== Metabolites in Arabidopsis thaliana seedlings two days after 45 °C heat stress compared with unstressed seedlings ==

Whole 11-day-old Arabidopsis thaliana Col-0 seedlings on agar plates were held at 45 °C for 5 h. They were then returned to normal growth conditions (22 °C, 16 h light) for two days before harvest, alongside unstressed seedlings collected at the same time. Central metabolites, with identities confirmed against authentic standards, were measured by HILIC LC-MS.

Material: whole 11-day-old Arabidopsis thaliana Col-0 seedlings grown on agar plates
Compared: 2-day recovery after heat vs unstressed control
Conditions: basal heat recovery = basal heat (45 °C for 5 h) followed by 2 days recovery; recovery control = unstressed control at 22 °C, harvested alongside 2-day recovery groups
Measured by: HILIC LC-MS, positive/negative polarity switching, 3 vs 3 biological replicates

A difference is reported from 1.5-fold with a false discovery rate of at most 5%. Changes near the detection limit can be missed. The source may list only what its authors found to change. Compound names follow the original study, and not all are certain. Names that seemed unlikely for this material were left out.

Of 41 compounds tested, 13 were higher and 18 lower in “basal heat recovery” than in “recovery control”.

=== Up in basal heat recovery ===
Guanine | 26×, 3/3 agree, q=5e-07
Leucine | 15×, 3/3 agree, q=4e-07
Tyrosine | 14×, 3/3 agree, q=5e-07
Tryptophan | 12×, 3/3 agree, q=5e-07
Adenosine | 11×, 3/3 agree, q=2e-06
Raffinose | 8.1×, 3/3 agree, q=1e-06
Phenylalanine | 6.1×, 3/3 agree, q=3e-06
Glutathione | 4.5×, 3/3 agree, q=0.0001
Valine | 3.9×, 3/3 agree, q=2e-05
Adenine | 3×, 3/3 agree, q=9e-05
Cysteine | 2.3×, 3/3 agree, q=0.006
GABA | 2.3×, 3/3 agree, q=0.0008
Sucrose | 1.8×, 3/3 agree, q=0.005

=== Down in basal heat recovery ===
Serine | 11×, 3/3 agree, q=3e-06
Glutathione disulfide | 11×, 3/3 agree, q=1e-06
Citrulline | 9.8×, 3/3 agree, q=3e-06
Glycine | 9.1×, 3/3 agree, q=8e-07
Malic acid | 6.9×, 3/3 agree, q=4e-05
Ornithine | 6.2×, 3/3 agree, q=3e-06
2-Oxoglutaric acid | 5.6×, 3/3 agree, q=9e-06
Pyruvic acid | 4×, 3/3 agree, q=3e-05
Glutamic acid | 3.9×, 3/3 agree, q=0.0004
GMP | 3.8×, 3/3 agree, q=3e-05
Urea | 3.8×, 3/3 agree, q=2e-05
Asparagine | 3.7×, 3/3 agree, q=0.0001
Aspartic acid | 3.3×, 3/3 agree, q=9e-05
Glucose 6-phosphate | 3×, 3/3 agree, q=0.0001
Citric acid | 2×, 3/3 agree, q=0.006
Shikimic acid | 2×, 3/3 agree, q=0.003
Arginine | 1.9×, 3/3 agree, q=0.009
Ribose 5-phosphate | 1.8×, 3/3 agree, q=0.004

Several amino acids were higher after recovery, including leucine, valine, tyrosine, phenylalanine and tryptophan, a pattern consistent with ongoing protein breakdown. Serine and glycine were lower, as were the urea-cycle intermediates citrulline and ornithine. Reduced glutathione rose while glutathione disulfide fell. These seedlings still weighed clearly less than controls after recovery, so part of the profile may reflect injured tissue rather than only recovery metabolism.